Title: Liver metabolites of female obese leptin receptor-deficient (db/db) C57BL/6 mice with intact Aqp9

Livers were taken from female db/db mice on a C57BL/6 background, which lack a functional leptin receptor and become obese and diabetic, after a four-hour morning fast and anaesthesia. These mice carry the normal gene for aquaporin-9, a hepatocyte membrane channel that lets glycerol into liver cells for gluconeogenesis. In this study, however, deleting Aqp9 in these mice raised rather than lowered blood glucose, unlike earlier results on a mixed genetic background. Aqueous extracts were profiled by gas chromatography-mass spectrometry after trimethylsilyl derivatization.

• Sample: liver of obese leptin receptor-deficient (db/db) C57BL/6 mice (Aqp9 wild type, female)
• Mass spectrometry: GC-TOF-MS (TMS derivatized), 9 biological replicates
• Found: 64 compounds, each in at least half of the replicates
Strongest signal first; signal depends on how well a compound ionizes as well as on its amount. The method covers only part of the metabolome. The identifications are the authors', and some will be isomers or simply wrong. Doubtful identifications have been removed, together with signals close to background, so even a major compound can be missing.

rank	molecule
1	Taurine
2	Glucose
3	Urea
4	Alanine
5	Lactic acid
6	myo-Inositol
7	AMP
8	Valine
9	Glycerol 3-phosphate
10	Pyroglutamic acid
11	Glycine
12	Glucose 6-phosphate
13	Glutamine
14	Leucine
15	Citric acid
16	Isoleucine
17	Nicotinamide
18	Aspartic acid
19	Lysine
20	Succinic acid
21	Dehydroascorbic acid
22	Serine
23	Proline
24	Fructose 6-phosphate
25	Palmitic acid
26	Glycerol
27	Glutamic acid
28	Fumaric acid
29	Pyrophosphate
30	Malic acid
31	Ornithine
32	Inosine
33	Maltose
34	3-Hydroxybutyric acid
35	beta-Alanine
36	Glycerol 2-phosphate
37	Tryptophan
38	Ribose 5-phosphate
39	Arachidonic acid
40	Threonine
41	Cysteine
42	Methionine
43	Ribulose 5-phosphate
44	3-Phosphoglyceric acid
45	Cholesterol
46	2-Hydroxyglutaric acid
47	2-Aminoadipic acid
48	Guanosine
49	Guanine
50	Linoleic acid
51	Phenylalanine
52	Allantoin
53	Uridine
54	Lauric acid
55	Tyrosine
56	Glyceric acid
57	Spermidine
58	Cystathionine
59	Glutaric acid
60	Pantothenic acid
61	GABA
62	Uric acid
63	Creatinine
64	Pyruvic acid

Taurine, glucose, urea and alanine lead the list, which fits a liver that is actively handling nitrogen and glucose. Gluconeogenic and glycolytic intermediates such as glucose 6-phosphate, fructose 6-phosphate and glycerol 3-phosphate are well represented. The liver holds blood, so part of the signal comes from circulating metabolites.